Title: Fecal metabolome of mice given cefoperazone versus plain drinking water (HILIC LC-MS, negative mode)

Conventional mice drank water containing cefoperazone, a broad-spectrum cephalosporin antibiotic used to deplete gut bacteria, and their feces were compared with those of mice on clean water. Gut bacteria normally ferment dietary carbohydrates and convert host and dietary compounds, such as bile acids, aromatic amino acids and polyphenols, into characteristic products.

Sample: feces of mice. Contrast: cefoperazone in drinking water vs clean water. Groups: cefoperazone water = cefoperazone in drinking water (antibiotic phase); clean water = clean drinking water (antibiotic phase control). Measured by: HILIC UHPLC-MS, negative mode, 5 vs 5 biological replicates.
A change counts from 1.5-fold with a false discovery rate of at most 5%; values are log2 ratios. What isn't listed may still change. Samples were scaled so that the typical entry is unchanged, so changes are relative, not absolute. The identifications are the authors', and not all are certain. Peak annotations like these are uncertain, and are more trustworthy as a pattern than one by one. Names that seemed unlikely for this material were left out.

Of 96 compounds tested, 24 were higher and 24 lower in “cefoperazone water” than in “clean water”.

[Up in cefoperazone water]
Compound,Log2 ratio
Ribitol,+14.6
Gluconic acid,+6.6
Allantoin,+6.2
Sorbitol,+6.2
Arabitol,+5.6
Quinic acid,+4.8
Raffinose,+4.7
3-Hydroxy-3-methylglutaric acid,+3.9
Malic acid,+3.4
Threonic acid,+3.1
Succinic acid,+2.6
N-Acetylmethionine,+2.5
4-Hydroxyphenyllactic acid,+2.5
Ribose,+2.3
N-Acetylalanine,+2.2
Glucose,+2.0
PE 16:0_18:2,+1.8
N-Acetylvaline,+1.7
Glycitein,+1.7
Indolelactic acid,+1.6
myo-Inositol,+1.6
Fumaric acid,+1.5
5-Methyluridine,+0.9
N-Acetylleucine,+0.8

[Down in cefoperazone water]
Molecule,Log2 ratio
Caproic acid,-14.7
Deoxycholic acid,-5.3
3-(3-Hydroxyphenyl)propanoic acid,-5.0
Indole-3-propionic acid,-4.6
Urocanic acid,-4.1
Taurine,-3.7
Threonine,-2.9
3-Methyl-2-oxovaleric acid,-2.9
Citrulline,-2.2
3-Aminoisobutyric acid,-2.2
N-Acetylmuramic acid,-2.1
Cholic acid,-2.0
Hippuric acid,-1.7
Gly-Val,-1.6
Suberic acid,-1.6
Uracil,-1.6
"9,10-Dihydroxy-12-octadecenoic acid",-1.5
"9,10-DiHOME",-1.5
3-Methyl-2-oxobutanoic acid,-1.4
Trehalose,-1.4
Nicotinic acid,-1.3
Glutaric acid,-1.1
Benzoic acid,-0.9
4-Pyridoxic acid,-0.8

Many sugars and sugar alcohols, such as ribitol, sorbitol, arabitol, raffinose and glucose, accumulate, consistent with less bacterial fermentation of dietary carbohydrate. Several bacterially produced compounds fall: the secondary bile acid deoxycholic acid, indole-3-propionic acid, hippuric acid and 3-(3-hydroxyphenyl)propanoic acid. Caproic acid, a product of bacterial fermentation, drops steeply as well.